Caffeic acid 3-sulfate

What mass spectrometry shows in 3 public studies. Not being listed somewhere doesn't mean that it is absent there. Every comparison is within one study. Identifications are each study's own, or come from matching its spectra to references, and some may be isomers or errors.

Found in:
- feces (Homo sapiens)	1 study
- blood plasma (Homo sapiens)	1 study
- blood serum (Homo sapiens)	1 study